Liver lipids across sex and hepatocyte PGC-1α4 overexpression in mice on a MASLD-inducing diet

Male and female mice overexpressing PGC-1α4 specifically in hepatocytes were compared with sex-matched Alb-Cre littermates after 12 weeks on a high-fat, high-fructose, cholesterol-rich diet. PGC-1α4 is a short isoform of the PGC-1α coactivator made from an alternative promoter; it is induced by glucagon and boosts PPARγ activity, driving lipid uptake and lipid droplet growth in hepatocytes. Liver lipids were profiled by untargeted reversed-phase LC-MS in positive mode.

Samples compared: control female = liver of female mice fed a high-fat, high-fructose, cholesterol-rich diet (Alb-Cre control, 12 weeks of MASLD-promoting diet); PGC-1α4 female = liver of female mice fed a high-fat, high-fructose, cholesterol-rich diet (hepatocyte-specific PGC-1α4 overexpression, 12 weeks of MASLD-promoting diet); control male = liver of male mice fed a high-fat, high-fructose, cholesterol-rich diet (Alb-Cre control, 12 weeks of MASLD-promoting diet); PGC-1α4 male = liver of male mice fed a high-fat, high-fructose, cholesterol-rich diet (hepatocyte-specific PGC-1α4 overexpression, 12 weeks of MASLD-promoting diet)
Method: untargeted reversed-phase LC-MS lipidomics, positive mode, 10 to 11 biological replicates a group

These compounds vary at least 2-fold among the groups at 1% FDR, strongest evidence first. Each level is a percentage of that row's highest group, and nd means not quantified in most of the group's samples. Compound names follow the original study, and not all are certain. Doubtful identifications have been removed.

molecule	control female	PGC-1α4 female	control male	PGC-1α4 male
Coenzyme Q10	13	100	8	42
TG 48:5	5	38	21	100
LPE 22:5	23	97	24	100
PE 18:1_22:5	9	100	10	94
TG 16:0_18:1_20:4	8	24	20	100
TG 14:0_16:1_18:2	8	48	51	100
TG 16:1_16:1_17:1	12	58	51	100
TG 12:0_16:1_18:1	14	61	40	100
TG 48:4	12	44	14	100
TG 14:1_16:1_18:2	14	61	47	100
TG 54:7	13	29	59	100
TG 50:5	16	77	44	100
PE 16:0_20:5	24	100	18	52
TG 56:6	7	23	18	100
PC 20:2_20:4	45	100	17	79
PC 16:1_22:6	100	23	57	23
PC 20:4_22:6	100	38	64	19
PC 18:1_22:5	23	73	37	100
TG 50:6	17	55	37	100
TG 16:0_16:1_18:2 or TG 14:0_18:1_18:2	22	72	64	100
TG 14:0_16:1_18:1 or TG 16:0_16:1_16:1	17	70	51	100
CAR 20:1	100	30	73	27
DG 16:2_18:2	18	62	41	100
PE 20:2_20:4	18	100	14	72
PC 40:6	100	51	45	26
PC 38:2	84	37	100	11
PS 18:1_20:4	100	43	64	32
TG 49:2	20	71	56	100
TG 54:6	11	29	37	100
TG 16:1_17:1_18:2 or TG 15:0_18:2_18:2	17	74	39	100
SM 36:1;O2	100	76	35	44
TG 12:0_16:0_18:1 or TG 14:0_16:0_16:1	22	70	53	100
PC 16:0_22:6	100	38	75	31
LPS 20:4	100	37	72	31
CAR 18:0	100	45	48	29
PC 14:0_22:6	100	39	88	34
LPC 20:5	59	100	28	48
Coenzyme Q9	42	100	23	73
PI 18:1_18:2	24	97	51	100
PC 18:2_20:4	100	37	65	27
PC 20:3_20:4	100	45	96	27
PC 16:1_20:4	79	39	100	60
LPE 20:5	51	100	39	74
TG 56:7	22	58	65	100
PC 34:4	100	33	91	39
SM 18:1;O2/16:0;O	44	78	12	100
TG 52:5	24	57	43	100
CAR 18:1	100	42	63	35
TG 51:3	25	74	65	100
PE 18:0_22:5	45	83	66	100
PE 16:0_18:1	48	100	45	82
PC 38:4	100	53	60	38
LPC 22:6	100	58	75	41
TG 10:0_16:0_18:2	42	78	54	100
SM 35:1;O2	100	72	40	49
TG 48:1	29	81	72	100
GlcCer 41:1;O2	100	67	55	43
PC 40:7	100	55	63	41
PC 42:9	100	42	70	20
DG 18:1_20:1	71	39	100	65
PS 16:0_22:6	47	100	47	79
SM 36:2;O2	100	92	40	61
PC O-38:6	100	38	41	33
LPC 22:4	48	87	58	100
PC 37:6	100	48	81	52
TG 49:1	33	91	83	100
CE 18:0	100	63	16	14
PC 40:8	100	56	51	37
TG 15:0_16:0_18:1	38	87	59	100
LPC 20:0	38	55	100	67
DG 34:2	39	68	64	100
PC 38:3	100	60	81	44
TG 56:8	28	49	31	100
PC 42:7	84	47	100	55
LPC 20:1	59	44	100	67
PC 39:6	100	50	45	33
PI 36:4	50	94	56	100
PC 38:7	74	36	100	48
GlcCer 40:1;O2	100	65	88	37
TG 52:3	100	31	39	39
PC 36:3	100	65	68	45
PC 34:3	100	61	90	44
PC 32:2	99	57	100	45

Many triglycerides, particularly species with shorter or more unsaturated chains, are lowest in control females and highest in transgenic males, rising with both the transgene and male sex. Most phosphatidylcholines carrying 22:6 or 20:4, and the long-chain acylcarnitines, peak instead in control females. Coenzyme Q10 and PE 18:1_22:5 are highest in transgenic females.